Title: Arg-Ala

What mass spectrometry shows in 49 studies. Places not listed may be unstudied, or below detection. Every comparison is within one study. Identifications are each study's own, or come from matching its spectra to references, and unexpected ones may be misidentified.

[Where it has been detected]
* feces (Homo sapiens)	7 studies
* feces (Mus musculus)	7 studies
* A549 cells (Homo sapiens)	2 studies
* intestinal contents (Larimichthys crocea)	2 studies
* liver (Mus musculus)	2 studies
* intestinal contents (Acrossocheilus fasciatus)	1 study
* cultured cells (Aeromonas veronii)	1 study
* fruiting body (Auricularia heimuer)	1 study
* whole larva (Bombyx mori)	1 study
* jejunal contents (Bos taurus)	1 study
* hindgut (Cyprinus carpio)	1 study
* hindgut (Cyprinus carpio with Aeromonas hydrophila)	1 study
* intestinal contents (Cyprinus carpio)	1 study
* liver (Eleutheronema tetradactylum)	1 study
* jejunal contents (Gallus gallus)	1 study
* liver (Gallus gallus)	1 study
* root (Glycine max)	1 study
* stomach (Homo sapiens)	1 study
* diabetic foot ulcer (Homo sapiens with Staphylococcus aureus)	1 study
* saliva (Homo sapiens)	1 study
* A549 cells (Homo sapiens with Alphainfluenzavirus influenzae)	1 study
* cultured cells (Komagataella phaffii)	1 study
* heart left ventricle (Mus musculus)	1 study
* feces (Mus musculus with Rhizopus microsporus)	1 study
* cecal contents (Mus musculus)	1 study
* hepatocellular carcinoma (Mus musculus)	1 study
* tumor-associated macrophages (Mus musculus)	1 study
* intestinal contents (Mus musculus)	1 study
* intestinal contents (Mus musculus with Escherichia coli)	1 study
* stomach (Mus musculus)	1 study
* colon contents (Mus musculus)	1 study
* longissimus dorsi muscle (Oryctolagus cuniculus)	1 study
* colon (Rattus norvegicus)	1 study
* feces (Rattus norvegicus)	1 study
* cecal contents (Rattus norvegicus)	1 study
* INS-1 cells (Rattus norvegicus)	1 study
* intestine (Seriola dumerili)	1 study
* blood serum (Sus scrofa)	1 study

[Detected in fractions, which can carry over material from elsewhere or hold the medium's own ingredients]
* culture medium (Escherichia coli)	1 study
* cultured cells, culture medium (Lacticaseibacillus rhamnosus)	1 study
* cultured cells, culture medium (Limosilactobacillus fermentum)	1 study
* synthetic bacterial community culture, culture medium (microbial community)	1 study

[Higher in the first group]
* DSS-induced colitis vs healthy [colonic contents of male C57BL/6 mice]: 57× (n=8)
* ketogenic diet vs control purified diet [feces of mice]: 3.3× (n=5)

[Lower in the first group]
* Newcastle disease virus infection (MOI 3, 24 h) vs mock [human A549 lung carcinoma cells]: 1.6× (n=5)
* influenza A H1N1 (WSN) infection vs mock [human A549 lung adenocarcinoma cells]: 1.9× (n=6)
* 6400 µmol/L uric acid (48 h) vs plain MRS medium [conditioned MRS culture medium of Limosilactobacillus fermentum strain M5e grown anaerobically]: 1.6× (n=3)
* uric acid (6400 µmol/L, 48 h) vs MRS medium alone [conditioned MRS medium of Lacticaseibacillus rhamnosus M2b cultures]: 1.7× (n=6)
* E. coli-conditioned vs fresh DMEM/F12 medium [DMEM/F12 culture medium]: 4.2× (n=5)
* control purified diet vs chow [feces of mice]: 6.4× (n=5)